# CE 22:6

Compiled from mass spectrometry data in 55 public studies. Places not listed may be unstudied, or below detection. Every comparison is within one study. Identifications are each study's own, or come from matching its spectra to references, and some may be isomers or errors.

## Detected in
  blood plasma (Homo sapiens)	11 studies
  blood serum (Homo sapiens)	4 studies
  liver (Mus musculus)	4 studies
  heart (Mus musculus)	3 studies
  blood plasma (Mus musculus)	2 studies
  kidney marrow (Danio rerio)	1 study
  blood plasma (Gadus morhua)	1 study
  blood serum (Gallus gallus)	1 study
  blood (Homo sapiens)	1 study
  Huh7 cells (Homo sapiens)	1 study
  skeletal muscle (Homo sapiens)	1 study
  heart left ventricle (Homo sapiens)	1 study
  breast cancer cell lines (Homo sapiens)	1 study
  colorectal tumor (Homo sapiens)	1 study
  LIM1215 cells (Homo sapiens)	1 study
  HEC-1-B cells (Homo sapiens)	1 study
  N/TERT-1 cells (Homo sapiens)	1 study
  SH-SY5Y cells (Homo sapiens)	1 study
  meningioma (Homo sapiens)	1 study
  HepG2 cells (Homo sapiens)	1 study
  OVCAR-8 cells (Homo sapiens)	1 study
  786-O cells (Homo sapiens)	1 study
  cerebral cortex (Homo sapiens)	1 study
  monocyte-derived macrophages (Homo sapiens with Mycobacterium tuberculosis)	1 study
  EO771 cells (Mus musculus)	1 study
  gastrocnemius muscle (Mus musculus)	1 study
  spleen B cells (Mus musculus)	1 study
  skin (Mus musculus)	1 study
  hepatocytes (Mus musculus)	1 study
  milk (Mus musculus)	1 study
  inner ear (Mus musculus)	1 study
  kidney (Mus musculus)	1 study
  bone marrow-derived megakaryocytes (Mus musculus)	1 study
  cerebral cortex (Mus musculus)	1 study
  retina (Mus musculus)	1 study
  colon contents (Mus musculus)	1 study
  colon contents (Mus musculus with Trichinella spiralis)	1 study
  alveolar macrophages (Mus musculus)	1 study
  blubber (Tursiops truncatus)	1 study

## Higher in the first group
  Trichinella spiralis infection (8 dpi) vs uninfected — colon contents of male C57BL/6 mice — 5.9-fold (n=6)
  two-hit HFpEF (high-fat diet + L-NAME) vs control — heart tissue of mice — 1.8-fold (n=3)
  ischemia-reperfusion injury (45 days) vs uninjured, aged mice — kidneys of male C57BL/6J mice — 4.5-fold (n=3)
  aged (12 months) vs young (8 weeks), both after ischemia-reperfusion injury — kidneys of male C57BL/6J mice — 3.1-fold (n=3)
  high-fat diet vs normal control chow — kidneys of 8-month-old female C57BL/6J mice — 1.5-fold (n=3)
  MBOAT7 sgRNA vs non-targeting sgRNA, both with MMD overexpression — human OVCAR-8 ovarian carcinoma cells — 1.7-fold (n=3)

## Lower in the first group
  A769662 (8 h) vs DMSO — SV40 large T-immortalized mouse embryonic fibroblasts — 2.2-fold (n=3)
  A769662 plus erastin vs erastin alone (8 h) — SV40 large T-immortalized mouse embryonic fibroblasts — 1.9-fold (n=3)
  avasimibe vs none, both on a high-fat diet — kidneys of 8-month-old female C57BL/6J mice — 3.3-fold (n=3)
  oxygen-induced retinopathy vs normal development, postnatal day 15 — retinas of C57BL/6J mouse pups — 2.4-fold (n=6)